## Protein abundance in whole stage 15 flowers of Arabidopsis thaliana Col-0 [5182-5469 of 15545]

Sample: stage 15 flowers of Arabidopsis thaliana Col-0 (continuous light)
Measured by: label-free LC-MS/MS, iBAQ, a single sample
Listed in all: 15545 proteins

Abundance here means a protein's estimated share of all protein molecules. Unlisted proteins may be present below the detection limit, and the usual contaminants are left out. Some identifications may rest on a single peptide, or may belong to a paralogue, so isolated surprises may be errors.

{"gene_name": "At1g48200", "protein_name": "At1g48200", "share (ppm)": 19}
{"gene_name": "ILL2", "protein_name": "IAA-amino acid hydrolase ILR1-like 2", "share (ppm)": 19}
{"gene_name": "At1g68650", "protein_name": "GDT1-like protein 5", "share (ppm)": 19}
{"gene_name": "VPS52", "protein_name": "Vacuolar protein sorting-associated protein 52 A", "share (ppm)": 19}
{"gene_name": "GPA1", "protein_name": "Guanine nucleotide-binding protein alpha-1 subunit", "share (ppm)": 19}
{"gene_name": "HOL3", "protein_name": "Probable thiol methyltransferase 2", "share (ppm)": 19}
{"gene_name": "CALS12", "protein_name": "Callose synthase 12", "share (ppm)": 19}
{"gene_name": "CDS5", "protein_name": "Phosphatidate cytidylyltransferase 5, chloroplastic", "share (ppm)": 19}
{"gene_name": "BRM", "protein_name": "ATP-dependent helicase BRM", "share (ppm)": 19}
{"gene_name": "CKS1", "protein_name": "Cyclin-dependent kinases regulatory subunit 1", "share (ppm)": 19}
{"gene_name": "LTO1", "protein_name": "Thiol-disulfide oxidoreductase LTO1", "share (ppm)": 19}
{"gene_name": "At1g78260", "protein_name": "RNA-binding (RRM/RBD/RNP motifs) family protein", "share (ppm)": 19}
{"gene_name": "At3g20800", "protein_name": "Cell differentiation protein RCD1 homolog", "share (ppm)": 19}
{"gene_name": "At2g35615", "protein_name": "Probable aspartic protease At2g35615", "share (ppm)": 19}
{"gene_name": "A39", "protein_name": "Aspartic proteinase 39", "share (ppm)": 19}
{"gene_name": "CDC73", "protein_name": "Protein CDC73 homolog", "share (ppm)": 19}
{"gene_name": "At1g47820", "protein_name": "(thale cress) hypothetical protein", "share (ppm)": 19}
{"gene_name": "LSMT-L", "protein_name": "[Fructose-bisphosphate aldolase]-lysine N-methyltransferase, chloroplastic", "share (ppm)": 19}
{"gene_name": "At5g52420", "protein_name": "DUF7733 domain-containing protein", "share (ppm)": 19}
{"gene_name": "PIRL1", "protein_name": "Plant intracellular Ras-group-related LRR protein 1", "share (ppm)": 19}
{"gene_name": "RABG2", "protein_name": "Ras-related protein RABG2", "share (ppm)": 19}
{"gene_name": "At2g19780", "protein_name": "Cell wall hydroxyproline-rich glycoprotein", "share (ppm)": 19}
{"gene_name": "At1g17200", "protein_name": "CASP-like protein 2A1", "share (ppm)": 19}
{"gene_name": "NUP160", "protein_name": "Nuclear pore complex protein NUP160", "share (ppm)": 19}
{"gene_name": "UBC32", "protein_name": "Ubiquitin-conjugating enzyme E2 32", "share (ppm)": 19}
{"gene_name": "FC2", "protein_name": "Ferrochelatase-2, chloroplastic", "share (ppm)": 19}
{"gene_name": "SR", "protein_name": "Serine racemase", "share (ppm)": 19}
{"gene_name": "At5g09300", "protein_name": "2-oxoisovalerate dehydrogenase subunit alpha 2, mitochondrial", "share (ppm)": 19}
{"gene_name": "DIR19", "protein_name": "Dirigent protein 19", "share (ppm)": 19}
{"gene_name": "GAUT10", "protein_name": "Probable galacturonosyltransferase 10", "share (ppm)": 19}
{"gene_name": "At5g10050", "protein_name": "3-oxoacyl-[acyl-carrier-protein] reductase", "share (ppm)": 19}
{"gene_name": "MES16", "protein_name": "pFDCC methylesterase MES16", "share (ppm)": 19}
{"gene_name": "RER1A", "protein_name": "Protein RER1A", "share (ppm)": 19}
{"gene_name": "CAP-D2", "protein_name": "Condensin-1 complex subunit CAP-D2", "share (ppm)": 19}
{"gene_name": "sks17", "protein_name": "", "share (ppm)": 19}
{"gene_name": "At1g33600", "protein_name": "Leucine-rich repeat (LRR) family protein", "share (ppm)": 19}
{"gene_name": "ARAD1", "protein_name": "Probable arabinosyltransferase ARAD1", "share (ppm)": 19}
{"gene_name": "At3g12760", "protein_name": "Defective in cullin neddylation protein", "share (ppm)": 19}
{"gene_name": "TOPP3", "protein_name": "Serine/threonine-protein phosphatase PP1 isozyme 3", "share (ppm)": 19}
{"gene_name": "ACH2", "protein_name": "Acyl-CoA hydrolase 2", "share (ppm)": 19}
{"gene_name": "DLD", "protein_name": "D-lactate dehydrogenase [cytochrome], mitochondrial", "share (ppm)": 19}
{"gene_name": "BIG2", "protein_name": "Brefeldin A-inhibited guanine nucleotide-exchange protein 2", "share (ppm)": 19}
{"gene_name": "SYNC2", "protein_name": "Asparagine--tRNA ligase, cytoplasmic 2", "share (ppm)": 19}
{"gene_name": "At5g58200", "protein_name": "Phosphoesterase", "share (ppm)": 19}
{"gene_name": "SRK2D", "protein_name": "Serine/threonine-protein kinase SRK2D", "share (ppm)": 19}
{"gene_name": "ZHD5", "protein_name": "Zinc-finger homeodomain protein 5", "share (ppm)": 19}
{"gene_name": "At1g75030", "protein_name": "TLP-3", "share (ppm)": 19}
{"gene_name": "At2g25830", "protein_name": "Probable transcriptional regulatory protein At2g25830", "share (ppm)": 19}
{"gene_name": "RBM25", "protein_name": "RNA-binding motif protein 25", "share (ppm)": 19}
{"gene_name": "At1g64950", "protein_name": "Cytochrome P450", "share (ppm)": 19}
{"gene_name": "ENT1", "protein_name": "Equilibrative nucleotide transporter 1", "share (ppm)": 19}
{"gene_name": "At5g49900", "protein_name": "Non-lysosomal glucosylceramidase", "share (ppm)": 19}
{"gene_name": "At3g62140", "protein_name": "FAM192A/Fyv6 N-terminal domain-containing protein", "share (ppm)": 19}
{"gene_name": "GUN4", "protein_name": "Tetrapyrrole-binding protein, chloroplastic", "share (ppm)": 19}
{"gene_name": "SYP61", "protein_name": "Syntaxin-61", "share (ppm)": 19}
{"gene_name": "KIN14E", "protein_name": "Kinesin-like protein KIN-14E", "share (ppm)": 19}
{"gene_name": "PA200", "protein_name": "Proteasome activator subunit 4", "share (ppm)": 19}
{"gene_name": "KTI4", "protein_name": "Kunitz trypsin inhibitor 4", "share (ppm)": 19}
{"gene_name": "At3g04480", "protein_name": "Diphthine--ammonia ligase", "share (ppm)": 19}
{"gene_name": "COG6", "protein_name": "Conserved oligomeric Golgi complex subunit 6", "share (ppm)": 19}
{"gene_name": "PTAC12", "protein_name": "Protein PLASTID TRANSCRIPTIONALLY ACTIVE 12, chloroplastic", "share (ppm)": 19}
{"gene_name": "ASK1", "protein_name": "Shaggy-related protein kinase alpha", "share (ppm)": 19}
{"gene_name": "At5g48370", "protein_name": "HotDog ACOT-type domain-containing protein", "share (ppm)": 19}
{"gene_name": "URT1", "protein_name": "UTP:RNA uridylyltransferase 1", "share (ppm)": 19}
{"gene_name": "TYW1", "protein_name": "S-adenosyl-L-methionine-dependent tRNA 4-demethylwyosine synthase", "share (ppm)": 19}
{"gene_name": "At2g38610", "protein_name": "KH domain-containing protein At2g38610", "share (ppm)": 19}
{"gene_name": "NADK3", "protein_name": "NADH kinase", "share (ppm)": 19}
{"gene_name": "At5g45910", "protein_name": "GDSL esterase/lipase At5g45910", "share (ppm)": 19}
{"gene_name": "TSBtype2", "protein_name": "", "share (ppm)": 19}
{"gene_name": "sks13", "protein_name": "", "share (ppm)": 19}
{"gene_name": "At5g62340", "protein_name": "(thale cress) hypothetical protein", "share (ppm)": 19}
{"gene_name": "At5g11500", "protein_name": "NFACT RNA-binding domain-containing protein", "share (ppm)": 19}
{"gene_name": "BAK1", "protein_name": "BRASSINOSTEROID INSENSITIVE 1-associated receptor kinase 1", "share (ppm)": 19}
{"gene_name": "HSP70-4", "protein_name": "Heat shock 70 kDa protein 4", "share (ppm)": 19}
{"gene_name": "LRX6", "protein_name": "Leucine-rich repeat extensin-like protein 6", "share (ppm)": 19}
{"gene_name": "NUP85", "protein_name": "Nuclear pore complex protein NUP85", "share (ppm)": 19}
{"gene_name": "NET2D", "protein_name": "Protein NETWORKED 2D", "share (ppm)": 19}
{"gene_name": "TPR2", "protein_name": "", "share (ppm)": 19}
{"gene_name": "At5g14790", "protein_name": "TOG domain-containing protein", "share (ppm)": 19}
{"gene_name": "PMEI6", "protein_name": "Pectinesterase inhibitor 6", "share (ppm)": 19}
{"gene_name": "At4g35110", "protein_name": "(thale cress) hypothetical protein", "share (ppm)": 19}
{"gene_name": "At1g24610", "protein_name": "(thale cress) hypothetical protein", "share (ppm)": 18}
{"gene_name": "4CL3", "protein_name": "4-coumarate--CoA ligase 3", "share (ppm)": 18}
{"gene_name": "RPN3B", "protein_name": "26S proteasome non-ATPase regulatory subunit 3 homolog B", "share (ppm)": 18}
{"gene_name": "PSA2", "protein_name": "Protein PHOTOSYSTEM I ASSEMBLY 2, chloroplastic", "share (ppm)": 18}
{"gene_name": "At2g18340", "protein_name": "Late embryogenesis abundant domain-containing protein / LEA domain-containing protein", "share (ppm)": 18}
{"gene_name": "PCN", "protein_name": "WD repeat-containing protein PCN", "share (ppm)": 18}
{"gene_name": "At5g45020", "protein_name": "AT5g45020/K21C13_21", "share (ppm)": 18}
{"gene_name": "SNL2", "protein_name": "Paired amphipathic helix protein Sin3-like 2", "share (ppm)": 18}
{"gene_name": "SRT2", "protein_name": "NAD-dependent protein deacylase SRT2", "share (ppm)": 18}
{"gene_name": "TRI", "protein_name": "Tropinone reductase homolog At2g29330", "share (ppm)": 18}
{"gene_name": "At1g28680", "protein_name": "(thale cress) hypothetical protein", "share (ppm)": 18}
{"gene_name": "PTAC14", "protein_name": "Protein PLASTID TRANSCRIPTIONALLY ACTIVE 14", "share (ppm)": 18}
{"gene_name": "MSL10", "protein_name": "Mechanosensitive ion channel protein 10", "share (ppm)": 18}
{"gene_name": "At1g03280", "protein_name": "TFIIE-alpha 1", "share (ppm)": 18}
{"gene_name": "At1g75980", "protein_name": "Single hybrid motif superfamily protein", "share (ppm)": 18}
{"gene_name": "At1g71790", "protein_name": "F-actin-capping protein subunit beta", "share (ppm)": 18}
{"gene_name": "At4g38150", "protein_name": "Pentatricopeptide repeat-containing protein At4g38150", "share (ppm)": 18}
{"gene_name": "PI4KA1", "protein_name": "Phosphatidylinositol 4-kinase alpha 1", "share (ppm)": 18}
{"gene_name": "At1g11480", "protein_name": "Eukaryotic translation initiation factor-like protein", "share (ppm)": 18}
{"gene_name": "GAPCP2", "protein_name": "Glyceraldehyde-3-phosphate dehydrogenase GAPCP2, chloroplastic", "share (ppm)": 18}
{"gene_name": "BT1", "protein_name": "Adenine nucleotide transporter BT1, chloroplastic/mitochondrial", "share (ppm)": 18}
{"gene_name": "PU1", "protein_name": "Pullulanase 1, chloroplastic", "share (ppm)": 18}
{"gene_name": "At5g10060", "protein_name": "Uncharacterized protein At5g10060", "share (ppm)": 18}
{"gene_name": "NUDT15", "protein_name": "Nudix hydrolase 15, mitochondrial", "share (ppm)": 18}
{"gene_name": "ATJ13", "protein_name": "Chaperone protein dnaJ 13", "share (ppm)": 18}
{"gene_name": "AT4G30720", "protein_name": "", "share (ppm)": 18}
{"gene_name": "At4g18930", "protein_name": "Cyclic phosphodiesterase", "share (ppm)": 18}
{"gene_name": "RABG3D", "protein_name": "Ras-related protein RABG3d", "share (ppm)": 18}
{"gene_name": "ADT2", "protein_name": "Arogenate dehydratase/prephenate dehydratase 2, chloroplastic", "share (ppm)": 18}
{"gene_name": "PME64", "protein_name": "Probable pectinesterase/pectinesterase inhibitor 64", "share (ppm)": 18}
{"gene_name": "SGT1A", "protein_name": "Protein SGT1 homolog A", "share (ppm)": 18}
{"gene_name": "AT5G23200", "protein_name": "", "share (ppm)": 18}
{"gene_name": "UBP2", "protein_name": "Ubiquitin carboxyl-terminal hydrolase 2", "share (ppm)": 18}
{"gene_name": "At4g24290", "protein_name": "MACPF domain-containing protein At4g24290", "share (ppm)": 18}
{"gene_name": "FTSH12", "protein_name": "ATP-dependent zinc metalloprotease FTSH 12, chloroplastic", "share (ppm)": 18}
{"gene_name": "TPS5", "protein_name": "Alpha,alpha-trehalose-phosphate synthase [UDP-forming] 5", "share (ppm)": 18}
{"gene_name": "At3g15450", "protein_name": "Aluminum induced protein with YGL and LRDR motifs", "share (ppm)": 18}
{"gene_name": "CPP1", "protein_name": "Protein CHAPERONE-LIKE PROTEIN OF POR1, chloroplastic", "share (ppm)": 18}
{"gene_name": "PATROL1", "protein_name": "Protein unc-13 homolog", "share (ppm)": 18}
{"gene_name": "At3g42630", "protein_name": "Pentatricopeptide repeat-containing protein At3g42630", "share (ppm)": 18}
{"gene_name": "At2g41900", "protein_name": "Zinc finger CCCH domain-containing protein 30", "share (ppm)": 18}
{"gene_name": "SCL5", "protein_name": "Scarecrow-like protein 5", "share (ppm)": 18}
{"gene_name": "At2g39725", "protein_name": "(thale cress) hypothetical protein", "share (ppm)": 18}
{"gene_name": "TAP46", "protein_name": "PP2A regulatory subunit TAP46", "share (ppm)": 18}
{"gene_name": "PRP38", "protein_name": "Pre-mRNA-splicing factor 38", "share (ppm)": 18}
{"gene_name": "BCAT1", "protein_name": "Branched-chain-amino-acid aminotransferase 1, mitochondrial", "share (ppm)": 18}
{"gene_name": "AT2G01710", "protein_name": "", "share (ppm)": 18}
{"gene_name": "5FCL", "protein_name": "5-formyltetrahydrofolate cyclo-ligase, mitochondrial", "share (ppm)": 18}
{"gene_name": "At2g05310", "protein_name": "Transmembrane protein", "share (ppm)": 18}
{"gene_name": "At5g04047", "protein_name": "S-protein homolog", "share (ppm)": 18}
{"gene_name": "At2g30170", "protein_name": "Probable protein phosphatase 2C 26", "share (ppm)": 18}
{"gene_name": "UEV1A", "protein_name": "Ubiquitin-conjugating enzyme E2 variant 1A", "share (ppm)": 18}
{"gene_name": "At5g64090", "protein_name": "Hyccin", "share (ppm)": 18}
{"gene_name": "HMGB1", "protein_name": "High mobility group B protein 1", "share (ppm)": 18}
{"gene_name": "At4g22530", "protein_name": "S-adenosyl-L-methionine-dependent methyltransferases superfamily protein", "share (ppm)": 18}
{"gene_name": "SIA1", "protein_name": "Sialyltransferase-like protein 1", "share (ppm)": 18}
{"gene_name": "At5g19130", "protein_name": "GPI transamidase component family protein / Gaa1-like family protein", "share (ppm)": 18}
{"gene_name": "CYP71B5", "protein_name": "Cytochrome P450 71B5", "share (ppm)": 18}
{"gene_name": "ndhU", "protein_name": "NAD(P)H-quinone oxidoreductase subunit U, chloroplastic", "share (ppm)": 18}
{"gene_name": "At4g24160", "protein_name": "1-acylglycerol-3-phosphate O-acyltransferase", "share (ppm)": 18}
{"gene_name": "CUV", "protein_name": "Pre-mRNA-splicing factor ATP-dependent RNA helicase DEAH7", "share (ppm)": 18}
{"gene_name": "At3g19740", "protein_name": "P-loop containing nucleoside triphosphate hydrolases superfamily protein", "share (ppm)": 18}
{"gene_name": "At1g72690", "protein_name": "At1g72690", "share (ppm)": 18}
{"gene_name": "At2g37240", "protein_name": "Thioredoxin-like protein AAED1, chloroplastic", "share (ppm)": 18}
{"gene_name": "PLR3", "protein_name": "Probable pinoresinol-lariciresinol reductase 3", "share (ppm)": 18}
{"gene_name": "RFC2", "protein_name": "Replication factor C subunit 2", "share (ppm)": 18}
{"gene_name": "At2g02160", "protein_name": "Zinc finger CCCH domain-containing protein 17", "share (ppm)": 18}
{"gene_name": "At5g44860", "protein_name": "(thale cress) hypothetical protein", "share (ppm)": 18}
{"gene_name": "BHP", "protein_name": "Serine/threonine-protein kinase 12", "share (ppm)": 18}
{"gene_name": "ELD1", "protein_name": "Glycosyltransferase-like KOBITO 1", "share (ppm)": 18}
{"gene_name": "At5g07490", "protein_name": "Transmembrane protein", "share (ppm)": 18}
{"gene_name": "RBR1", "protein_name": "Retinoblastoma-related protein 1", "share (ppm)": 18}
{"gene_name": "VPS35A", "protein_name": "Vacuolar protein sorting-associated protein 35A", "share (ppm)": 18}
{"gene_name": "PHF1", "protein_name": "SEC12-like protein 1", "share (ppm)": 18}
{"gene_name": "At5g25070", "protein_name": "Neurofilament light protein", "share (ppm)": 18}
{"gene_name": "At2g21440", "protein_name": "Expressed protein", "share (ppm)": 18}
{"gene_name": "At5g48790", "protein_name": "LOW PSII ACCUMULATION protein (DUF1995)", "share (ppm)": 18}
{"gene_name": "GLN1-4", "protein_name": "Glutamine synthetase cytosolic isozyme 1-4", "share (ppm)": 18}
{"gene_name": "At5g18500", "protein_name": "Probable receptor-like protein kinase At5g18500", "share (ppm)": 18}
{"gene_name": "At3g21540", "protein_name": "Putative WD-repeat protein", "share (ppm)": 18}
{"gene_name": "Z-ISO", "protein_name": "15-cis-zeta-carotene isomerase, chloroplastic", "share (ppm)": 18}
{"gene_name": "RPL2-C", "protein_name": "Large ribosomal subunit protein uL2my, C-terminal part", "share (ppm)": 18}
{"gene_name": "KEG", "protein_name": "E3 ubiquitin-protein ligase KEG", "share (ppm)": 18}
{"gene_name": "At1g79640", "protein_name": "Protein kinase superfamily protein", "share (ppm)": 18}
{"gene_name": "CURT1B", "protein_name": "Protein CURVATURE THYLAKOID 1B, chloroplastic", "share (ppm)": 18}
{"gene_name": "KAKU4", "protein_name": "Protein KAKU4", "share (ppm)": 18}
{"gene_name": "AIR9", "protein_name": "187-kDa microtubule-associated protein AIR9", "share (ppm)": 18}
{"gene_name": "At1g78140", "protein_name": "Uncharacterized methyltransferase At1g78140, chloroplastic", "share (ppm)": 18}
{"gene_name": "At2g41380", "protein_name": "(thale cress) hypothetical protein", "share (ppm)": 18}
{"gene_name": "BAM9", "protein_name": "Inactive beta-amylase 9", "share (ppm)": 18}
{"gene_name": "STY8", "protein_name": "Serine/threonine-protein kinase STY8", "share (ppm)": 18}
{"gene_name": "At5g51010", "protein_name": "Rubredoxin-like superfamily protein", "share (ppm)": 18}
{"gene_name": "AP5M", "protein_name": "AP-5 complex subunit mu", "share (ppm)": 18}
{"gene_name": "At5g21950", "protein_name": "Alpha/beta-Hydrolases superfamily protein", "share (ppm)": 18}
{"gene_name": "TOM2AH1", "protein_name": "Tetraspanin-20", "share (ppm)": 18}
{"gene_name": "SUS6", "protein_name": "Sucrose synthase 6", "share (ppm)": 18}
{"gene_name": "RPS10", "protein_name": "Small ribosomal subunit protein uS10m", "share (ppm)": 18}
{"gene_name": "AT5G38600", "protein_name": "", "share (ppm)": 18}
{"gene_name": "OEP21A", "protein_name": "Outer envelope pore protein 21A, chloroplastic", "share (ppm)": 18}
{"gene_name": "At1g07700", "protein_name": "Thioredoxin-like 4, chloroplastic", "share (ppm)": 18}
{"gene_name": "At2g35830", "protein_name": "AT2G35830 protein", "share (ppm)": 18}
{"gene_name": "XRN4", "protein_name": "5'-3' exoribonuclease 4", "share (ppm)": 18}
{"gene_name": "PDLP5", "protein_name": "Plasmodesmata-located protein 5", "share (ppm)": 18}
{"gene_name": "NAP1", "protein_name": "Protein NAP1", "share (ppm)": 18}
{"gene_name": "At5g59480", "protein_name": "Putative ripening-related protein-like", "share (ppm)": 18}
{"gene_name": "DPMS1", "protein_name": "Dolichol-phosphate mannosyltransferase subunit 1", "share (ppm)": 18}
{"gene_name": "CAMTA5", "protein_name": "Calmodulin-binding transcription activator 5", "share (ppm)": 18}
{"gene_name": "At5g01610", "protein_name": "Uncharacterized protein At5g01610", "share (ppm)": 18}
{"gene_name": "NRPD2", "protein_name": "DNA-directed RNA polymerases IV and V subunit 2", "share (ppm)": 18}
{"gene_name": "TIC", "protein_name": "Protein TIME FOR COFFEE", "share (ppm)": 18}
{"gene_name": "PRS1", "protein_name": "Ribose-phosphate pyrophosphokinase 1, chloroplastic", "share (ppm)": 18}
{"gene_name": "At5g01800", "protein_name": "Pulmonary surfactant-associated protein B", "share (ppm)": 18}
{"gene_name": "RPL35AC", "protein_name": "Large ribosomal subunit protein eL33y", "share (ppm)": 18}
{"gene_name": "ChlADR2", "protein_name": "NADPH-dependent aldehyde reductase 2, chloroplastic", "share (ppm)": 18}
{"gene_name": "At1g78200", "protein_name": "Probable protein phosphatase 2C 17", "share (ppm)": 18}
{"gene_name": "AP3M", "protein_name": "AP-3 complex subunit mu", "share (ppm)": 18}
{"gene_name": "At5g62140", "protein_name": "Uncharacterized protein At5g62140", "share (ppm)": 18}
{"gene_name": "At3g07810", "protein_name": "Putative RNA-binding protein", "share (ppm)": 18}
{"gene_name": "At1g18660", "protein_name": "(thale cress) hypothetical protein", "share (ppm)": 18}
{"gene_name": "AMY1", "protein_name": "Alpha-amylase 1", "share (ppm)": 18}
{"gene_name": "PPH1", "protein_name": "Protein phosphatase 2C 57", "share (ppm)": 18}
{"gene_name": "At3g53075", "protein_name": "SUEL-type lectin domain-containing protein", "share (ppm)": 18}
{"gene_name": "UGT76E11", "protein_name": "UDP-glycosyltransferase 76E11", "share (ppm)": 18}
{"gene_name": "At1g53430", "protein_name": "Probable LRR receptor-like serine/threonine-protein kinase At1g53430", "share (ppm)": 18}
{"gene_name": "At5g48800", "protein_name": "BTB/POZ domain-containing protein At5g48800", "share (ppm)": 18}
{"gene_name": "RNR1", "protein_name": "Ribonucleoside-diphosphate reductase large subunit", "share (ppm)": 18}
{"gene_name": "BCAT6", "protein_name": "Branched-chain-amino-acid aminotransferase 6", "share (ppm)": 18}
{"gene_name": "AN", "protein_name": "C-terminal binding protein AN", "share (ppm)": 18}
{"gene_name": "GET1", "protein_name": "Protein GET1", "share (ppm)": 18}
{"gene_name": "WPP1", "protein_name": "WPP domain-containing protein 1", "share (ppm)": 18}
{"gene_name": "GCP2", "protein_name": "Gamma-tubulin complex component 2", "share (ppm)": 18}
{"gene_name": "GN", "protein_name": "ARF guanine-nucleotide exchange factor GNOM", "share (ppm)": 18}
{"gene_name": "FZL", "protein_name": "Probable transmembrane GTPase FZO-like, chloroplastic", "share (ppm)": 18}
{"gene_name": "LARP1C", "protein_name": "La-related protein 1C", "share (ppm)": 18}
{"gene_name": "FTIP3", "protein_name": "FT-interacting protein 3", "share (ppm)": 17}
{"gene_name": "DGS1", "protein_name": "Protein DGS1, mitochondrial", "share (ppm)": 17}
{"gene_name": "At3g05070", "protein_name": "At3g05070", "share (ppm)": 17}
{"gene_name": "CDR1", "protein_name": "Aspartic proteinase CDR1", "share (ppm)": 17}
{"gene_name": "APG3", "protein_name": "Peptide chain release factor APG3, chloroplastic", "share (ppm)": 17}
{"gene_name": "At3g51730", "protein_name": "Pulmonary surfactant-associated protein B", "share (ppm)": 17}
{"gene_name": "TOR1", "protein_name": "Microtubule-associated protein TORTIFOLIA1", "share (ppm)": 17}
{"gene_name": "SOT17", "protein_name": "Cytosolic sulfotransferase 17", "share (ppm)": 17}
{"gene_name": "At1g11090", "protein_name": "(thale cress) hypothetical protein", "share (ppm)": 17}
{"gene_name": "At2g03270", "protein_name": "DNA helicase", "share (ppm)": 17}
{"gene_name": "At1g68680", "protein_name": "At1g68680", "share (ppm)": 17}
{"gene_name": "At1g05320", "protein_name": "Uncharacterized protein At1g05320", "share (ppm)": 17}
{"gene_name": "At3g49601", "protein_name": "Pre-mRNA-splicing factor", "share (ppm)": 17}
{"gene_name": "At5g42232", "protein_name": "Defensin-like protein 115", "share (ppm)": 17}
{"gene_name": "At5g27990", "protein_name": "Pre-rRNA-processing protein TSR2", "share (ppm)": 17}
{"gene_name": "NPR5", "protein_name": "Regulatory protein NPR5", "share (ppm)": 17}
{"gene_name": "At3g01560", "protein_name": "Proline-rich receptor-like kinase, putative (DUF1421)", "share (ppm)": 17}
{"gene_name": "TIC21", "protein_name": "Protein TIC 21, chloroplastic", "share (ppm)": 17}
{"gene_name": "PCO4", "protein_name": "Plant cysteine oxidase 4", "share (ppm)": 17}
{"gene_name": "LLG1", "protein_name": "GPI-anchored protein LLG1", "share (ppm)": 17}
{"gene_name": "SWA2", "protein_name": "Protein SLOW WALKER 2", "share (ppm)": 17}
{"gene_name": "At1g23500", "protein_name": "GDSL esterase/lipase At1g23500", "share (ppm)": 17}
{"gene_name": "At5g20200", "protein_name": "Nucleoporin-like protein", "share (ppm)": 17}
{"gene_name": "UGT73C5", "protein_name": "UDP-glycosyltransferase 73C5", "share (ppm)": 17}
{"gene_name": "At3g02510", "protein_name": "Regulator of chromosome condensation (RCC1) family protein", "share (ppm)": 17}
{"gene_name": "DMS3", "protein_name": "Protein DEFECTIVE IN MERISTEM SILENCING 3", "share (ppm)": 17}
{"gene_name": "At1g62870", "protein_name": "F16P17.2 protein", "share (ppm)": 17}
{"gene_name": "At1g72175", "protein_name": "E3 ubiquitin-protein ligase RNF170-like protein (DUF 1232)", "share (ppm)": 17}
{"gene_name": "At2g06010", "protein_name": "AT2G06010 protein", "share (ppm)": 17}
{"gene_name": "RRP4", "protein_name": "Exosome complex component RRP4 homolog", "share (ppm)": 17}
{"gene_name": "At1g29840", "protein_name": "Alpha/beta-Hydrolases superfamily protein", "share (ppm)": 17}
{"gene_name": "At1g71780", "protein_name": "WD repeat protein", "share (ppm)": 17}
{"gene_name": "ALN", "protein_name": "Allantoinase", "share (ppm)": 17}
{"gene_name": "COQ5", "protein_name": "2-methoxy-6-polyprenyl-1,4-benzoquinol methylase, mitochondrial", "share (ppm)": 17}
{"gene_name": "AZG1", "protein_name": "Adenine/guanine permease AZG1", "share (ppm)": 17}
{"gene_name": "At3g24530", "protein_name": "AAA-type ATPase family protein / ankyrin repeat family protein", "share (ppm)": 17}
{"gene_name": "AT3G24420", "protein_name": "", "share (ppm)": 17}
{"gene_name": "At1g43900", "protein_name": "Probable protein phosphatase 2C 11", "share (ppm)": 17}
{"gene_name": "ADT6", "protein_name": "Arogenate dehydratase/prephenate dehydratase 6, chloroplastic", "share (ppm)": 17}
{"gene_name": "COIL", "protein_name": "Coilin", "share (ppm)": 17}
{"gene_name": "DER2.1", "protein_name": "Derlin-2.1", "share (ppm)": 17}
{"gene_name": "RABA1D", "protein_name": "Ras-related protein RABA1d", "share (ppm)": 17}
{"gene_name": "PTST", "protein_name": "Protein PTST homolog 3, chloroplastic", "share (ppm)": 17}
{"gene_name": "At5g52580", "protein_name": "TBC1 domain family member 15", "share (ppm)": 17}
{"gene_name": "RCF3", "protein_name": "RNA-binding KH domain-containing protein RCF3", "share (ppm)": 17}
{"gene_name": "At2g03480", "protein_name": "Probable methyltransferase PMT5", "share (ppm)": 17}
{"gene_name": "MIP3", "protein_name": "Sec1 family domain-containing protein MIP3", "share (ppm)": 17}
{"gene_name": "ENDO4", "protein_name": "Endonuclease 4", "share (ppm)": 17}
{"gene_name": "DJ1E", "protein_name": "DJ-1 protein homolog E", "share (ppm)": 17}
{"gene_name": "At1g16520", "protein_name": "(thale cress) hypothetical protein", "share (ppm)": 17}
{"gene_name": "UPF3", "protein_name": "Regulator of nonsense transcripts UPF3", "share (ppm)": 17}
{"gene_name": "CB5LP", "protein_name": "Cytochrome B5-like protein", "share (ppm)": 17}
{"gene_name": "At2g39420", "protein_name": "Putative phospholipase", "share (ppm)": 17}
{"gene_name": "UBA2B", "protein_name": "UBP1-associated protein 2B", "share (ppm)": 17}
{"gene_name": "ALDH3I1", "protein_name": "Aldehyde dehydrogenase family 3 member I1, chloroplastic", "share (ppm)": 17}
{"gene_name": "AT1G80620", "protein_name": "", "share (ppm)": 17}
{"gene_name": "ASB1", "protein_name": "Anthranilate synthase beta subunit 1, chloroplastic", "share (ppm)": 17}
{"gene_name": "At4g18905", "protein_name": "Transducin/WD40 repeat-like superfamily protein", "share (ppm)": 17}
{"gene_name": "At3g28760", "protein_name": "3-dehydroquinate synthase", "share (ppm)": 17}
{"gene_name": "GCL1", "protein_name": "LanC-like protein GCL1", "share (ppm)": 17}
{"gene_name": "At1g02370", "protein_name": "Pentatricopeptide repeat-containing protein At1g02370, mitochondrial", "share (ppm)": 17}
{"gene_name": "At2g21385", "protein_name": "Uncharacterized protein", "share (ppm)": 17}
{"gene_name": "At4g17470", "protein_name": "Alpha/beta-Hydrolases superfamily protein", "share (ppm)": 17}
{"gene_name": "KIN14J", "protein_name": "Kinesin-like protein KIN-14J", "share (ppm)": 17}
{"gene_name": "At1g70190", "protein_name": "F20P5.9 protein", "share (ppm)": 17}
{"gene_name": "At3g04470", "protein_name": "Uncharacterized protein At3g04470", "share (ppm)": 17}
{"gene_name": "OMA1", "protein_name": "Mitochondrial metalloendopeptidase OMA1", "share (ppm)": 17}
{"gene_name": "HMGB7", "protein_name": "High mobility group B protein 7", "share (ppm)": 17}
{"gene_name": "CSY5", "protein_name": "Citrate synthase 5, mitochondrial", "share (ppm)": 17}
{"gene_name": "At4g39510", "protein_name": "(thale cress) hypothetical protein", "share (ppm)": 17}
{"gene_name": "At3g19000", "protein_name": "2-oxoglutarate (2OG) and Fe(II)-dependent oxygenase superfamily protein", "share (ppm)": 17}
{"gene_name": "VPS39", "protein_name": "Vacuolar sorting protein 39", "share (ppm)": 17}
{"gene_name": "At1g48110", "protein_name": "Uncharacterized protein At1g48110", "share (ppm)": 17}